# Mouse quadriceps metabolites across clenbuterol treatment and an intraperitoneal glucose challenge

Male C57BL/6NTac mice drank either plain water or water containing clenbuterol, a selective β2-adrenergic receptor agonist, for five days and were then fasted overnight. Quadriceps muscle was freeze-clamped either in the fasted state or 30 or 60 minutes after an intraperitoneal glucose injection. β2-adrenergic stimulation of muscle is thought to shift its fuel use from fatty acids toward glucose.

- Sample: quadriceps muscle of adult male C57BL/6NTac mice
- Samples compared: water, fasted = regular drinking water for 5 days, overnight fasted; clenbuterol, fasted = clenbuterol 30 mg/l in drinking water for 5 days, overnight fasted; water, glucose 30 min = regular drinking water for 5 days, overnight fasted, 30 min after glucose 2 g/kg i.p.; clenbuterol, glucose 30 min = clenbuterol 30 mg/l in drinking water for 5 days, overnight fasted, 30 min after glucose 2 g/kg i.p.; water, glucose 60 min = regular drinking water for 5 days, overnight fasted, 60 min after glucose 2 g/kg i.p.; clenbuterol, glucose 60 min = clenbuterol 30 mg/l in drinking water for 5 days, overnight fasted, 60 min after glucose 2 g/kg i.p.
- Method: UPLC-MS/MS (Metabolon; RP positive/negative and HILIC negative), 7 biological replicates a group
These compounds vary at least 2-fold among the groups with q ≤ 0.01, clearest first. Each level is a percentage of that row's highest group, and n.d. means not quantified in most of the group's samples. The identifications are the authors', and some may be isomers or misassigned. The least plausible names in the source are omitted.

{"metabolite": "N-Acetylputrescine", "water, fasted": 8, "clenbuterol, fasted": 66, "water, glucose 30 min": 17, "clenbuterol, glucose 30 min": 100, "water, glucose 60 min": 9, "clenbuterol, glucose 60 min": 70}
{"metabolite": "3-Hydroxybutyric acid", "water, fasted": 58, "clenbuterol, fasted": 100, "water, glucose 30 min": 18, "clenbuterol, glucose 30 min": 24, "water, glucose 60 min": 41, "clenbuterol, glucose 60 min": 44}
{"metabolite": "Spermidine", "water, fasted": 29, "clenbuterol, fasted": 60, "water, glucose 30 min": 27, "clenbuterol, glucose 30 min": 100, "water, glucose 60 min": 24, "clenbuterol, glucose 60 min": 78}
{"metabolite": "Corticosterone", "water, fasted": 20, "clenbuterol, fasted": 24, "water, glucose 30 min": 92, "clenbuterol, glucose 30 min": 100, "water, glucose 60 min": 71, "clenbuterol, glucose 60 min": 78}
{"metabolite": "N1-Acetylspermidine or N8-Acetylspermidine", "water, fasted": 25, "clenbuterol, fasted": 65, "water, glucose 30 min": 23, "clenbuterol, glucose 30 min": 100, "water, glucose 60 min": 19, "clenbuterol, glucose 60 min": 91}
{"metabolite": "3-Methylcytidine", "water, fasted": 32, "clenbuterol, fasted": 92, "water, glucose 30 min": 46, "clenbuterol, glucose 30 min": 100, "water, glucose 60 min": 37, "clenbuterol, glucose 60 min": 78}
{"metabolite": "Sulfate (tentative)", "water, fasted": 18, "clenbuterol, fasted": 41, "water, glucose 30 min": 55, "clenbuterol, glucose 30 min": 100, "water, glucose 60 min": 53, "clenbuterol, glucose 60 min": 85}
{"metabolite": "Hypotaurine", "water, fasted": 44, "clenbuterol, fasted": 81, "water, glucose 30 min": 43, "clenbuterol, glucose 30 min": 100, "water, glucose 60 min": 36, "clenbuterol, glucose 60 min": 82}
{"metabolite": "Glucose", "water, fasted": 46, "clenbuterol, fasted": 27, "water, glucose 30 min": 100, "clenbuterol, glucose 30 min": 90, "water, glucose 60 min": 80, "clenbuterol, glucose 60 min": 61}
{"metabolite": "Nicotinamide riboside", "water, fasted": 24, "clenbuterol, fasted": 92, "water, glucose 30 min": 40, "clenbuterol, glucose 30 min": 100, "water, glucose 60 min": 44, "clenbuterol, glucose 60 min": 75}
{"metabolite": "1-Methyl-4-imidazoleacetic acid", "water, fasted": 31, "clenbuterol, fasted": 82, "water, glucose 30 min": 57, "clenbuterol, glucose 30 min": 100, "water, glucose 60 min": 46, "clenbuterol, glucose 60 min": 94}
{"metabolite": "Homostachydrine (tentative)", "water, fasted": 40, "clenbuterol, fasted": 86, "water, glucose 30 min": 47, "clenbuterol, glucose 30 min": 100, "water, glucose 60 min": 46, "clenbuterol, glucose 60 min": 84}
{"metabolite": "2-Hydroxybutyric acid or 2-Hydroxyisobutyric acid", "water, fasted": 56, "clenbuterol, fasted": 100, "water, glucose 30 min": 43, "clenbuterol, glucose 30 min": 60, "water, glucose 60 min": 40, "clenbuterol, glucose 60 min": 51}
{"metabolite": "Mannose", "water, fasted": 71, "clenbuterol, fasted": 29, "water, glucose 30 min": 93, "clenbuterol, glucose 30 min": 91, "water, glucose 60 min": 100, "clenbuterol, glucose 60 min": 71}
{"metabolite": "CDP-choline", "water, fasted": 44, "clenbuterol, fasted": 100, "water, glucose 30 min": 31, "clenbuterol, glucose 30 min": 73, "water, glucose 60 min": 38, "clenbuterol, glucose 60 min": 47}
{"metabolite": "Glycerophosphocholine", "water, fasted": 42, "clenbuterol, fasted": 71, "water, glucose 30 min": 58, "clenbuterol, glucose 30 min": 100, "water, glucose 60 min": 54, "clenbuterol, glucose 60 min": 84}
{"metabolite": "N-Acetylglucosamine 1-phosphate", "water, fasted": 35, "clenbuterol, fasted": 100, "water, glucose 30 min": 34, "clenbuterol, glucose 30 min": 69, "water, glucose 60 min": 35, "clenbuterol, glucose 60 min": 78}
{"metabolite": "LPI 18:1", "water, fasted": 24, "clenbuterol, fasted": 38, "water, glucose 30 min": 22, "clenbuterol, glucose 30 min": 100, "water, glucose 60 min": 45, "clenbuterol, glucose 60 min": 83}
{"metabolite": "5-Methylthioribose", "water, fasted": 40, "clenbuterol, fasted": 95, "water, glucose 30 min": 78, "clenbuterol, glucose 30 min": 100, "water, glucose 60 min": 54, "clenbuterol, glucose 60 min": 74}
{"metabolite": "CAR 4:0;OH", "water, fasted": 65, "clenbuterol, fasted": 100, "water, glucose 30 min": 59, "clenbuterol, glucose 30 min": 39, "water, glucose 60 min": 60, "clenbuterol, glucose 60 min": 49}
{"metabolite": "N-Acetyltaurine", "water, fasted": 45, "clenbuterol, fasted": 100, "water, glucose 30 min": 56, "clenbuterol, glucose 30 min": 71, "water, glucose 60 min": 45, "clenbuterol, glucose 60 min": 69}
{"metabolite": "Glycerophosphoinositol (tentative)", "water, fasted": 34, "clenbuterol, fasted": 55, "water, glucose 30 min": 59, "clenbuterol, glucose 30 min": 100, "water, glucose 60 min": 35, "clenbuterol, glucose 60 min": 62}
{"metabolite": "LPG 18:2 (tentative)", "water, fasted": 39, "clenbuterol, fasted": 100, "water, glucose 30 min": 44, "clenbuterol, glucose 30 min": 77, "water, glucose 60 min": 44, "clenbuterol, glucose 60 min": 96}
{"metabolite": "1-Carboxyethylisoleucine", "water, fasted": 92, "clenbuterol, fasted": 100, "water, glucose 30 min": 39, "clenbuterol, glucose 30 min": 66, "water, glucose 60 min": 71, "clenbuterol, glucose 60 min": 58}
{"metabolite": "2-Methylcitric acid or Homocitric acid", "water, fasted": 41, "clenbuterol, fasted": 94, "water, glucose 30 min": 42, "clenbuterol, glucose 30 min": 100, "water, glucose 60 min": 39, "clenbuterol, glucose 60 min": 62}
{"metabolite": "Cer 42:3;O2 (tentative)", "water, fasted": 33, "clenbuterol, fasted": 48, "water, glucose 30 min": 35, "clenbuterol, glucose 30 min": 71, "water, glucose 60 min": 40, "clenbuterol, glucose 60 min": 100}
{"metabolite": "3-Ureidopropionic acid", "water, fasted": 38, "clenbuterol, fasted": 97, "water, glucose 30 min": 82, "clenbuterol, glucose 30 min": 100, "water, glucose 60 min": 85, "clenbuterol, glucose 60 min": 74}
{"metabolite": "Fructoselysine", "water, fasted": 59, "clenbuterol, fasted": 38, "water, glucose 30 min": 100, "clenbuterol, glucose 30 min": 92, "water, glucose 60 min": 67, "clenbuterol, glucose 60 min": 70}
{"metabolite": "CAR 9:0", "water, fasted": 32, "clenbuterol, fasted": 50, "water, glucose 30 min": 84, "clenbuterol, glucose 30 min": 100, "water, glucose 60 min": 59, "clenbuterol, glucose 60 min": 52}
{"metabolite": "1-Carboxyethylleucine", "water, fasted": 100, "clenbuterol, fasted": 92, "water, glucose 30 min": 43, "clenbuterol, glucose 30 min": 53, "water, glucose 60 min": 77, "clenbuterol, glucose 60 min": 59}
{"metabolite": "Maltotetraose", "water, fasted": 76, "clenbuterol, fasted": 100, "water, glucose 30 min": 42, "clenbuterol, glucose 30 min": 99, "water, glucose 60 min": 52, "clenbuterol, glucose 60 min": 99}
{"metabolite": "Tyr-Gly", "water, fasted": 63, "clenbuterol, fasted": 94, "water, glucose 30 min": 71, "clenbuterol, glucose 30 min": 98, "water, glucose 60 min": 41, "clenbuterol, glucose 60 min": 100}
{"metabolite": "3-Hydroxyadipic acid (tentative)", "water, fasted": 38, "clenbuterol, fasted": 97, "water, glucose 30 min": 52, "clenbuterol, glucose 30 min": 92, "water, glucose 60 min": 51, "clenbuterol, glucose 60 min": 100}
{"metabolite": "CAR 22:5 (tentative)", "water, fasted": 46, "clenbuterol, fasted": 52, "water, glucose 30 min": 100, "clenbuterol, glucose 30 min": 79, "water, glucose 60 min": 86, "clenbuterol, glucose 60 min": 43}
{"metabolite": "LPG 18:1 (tentative)", "water, fasted": 35, "clenbuterol, fasted": 44, "water, glucose 30 min": 40, "clenbuterol, glucose 30 min": 92, "water, glucose 60 min": 45, "clenbuterol, glucose 60 min": 100}
{"metabolite": "N-Acetylcarnosine", "water, fasted": 68, "clenbuterol, fasted": 90, "water, glucose 30 min": 59, "clenbuterol, glucose 30 min": 100, "water, glucose 60 min": 38, "clenbuterol, glucose 60 min": 67}
{"metabolite": "FA 14:1", "water, fasted": 64, "clenbuterol, fasted": 81, "water, glucose 30 min": 47, "clenbuterol, glucose 30 min": 42, "water, glucose 60 min": 100, "clenbuterol, glucose 60 min": 64}
{"metabolite": "2,3-Dihydroxy-2-methylbutanoic acid", "water, fasted": 54, "clenbuterol, fasted": 46, "water, glucose 30 min": 94, "clenbuterol, glucose 30 min": 68, "water, glucose 60 min": 100, "clenbuterol, glucose 60 min": 76}
{"metabolite": "DG 18:0_22:6 (tentative)", "water, fasted": 59, "clenbuterol, fasted": 100, "water, glucose 30 min": 47, "clenbuterol, glucose 30 min": 84, "water, glucose 60 min": 44, "clenbuterol, glucose 60 min": 82}
{"metabolite": "CAR 22:6 (tentative)", "water, fasted": 64, "clenbuterol, fasted": 67, "water, glucose 30 min": 100, "clenbuterol, glucose 30 min": 87, "water, glucose 60 min": 92, "clenbuterol, glucose 60 min": 49}

Polyamines and their acetylated forms, including spermidine, N1/N8-acetylspermidine and N-acetylputrescine, are highest in the clenbuterol groups at every time point. Corticosterone rises in all glucose-injected groups regardless of treatment, which probably reflects the stress of handling and injection, since fasted controls were not injected. 3-Hydroxybutyrate is highest in fasted clenbuterol-treated muscle and falls after glucose, whereas glucose itself is lowest in that group.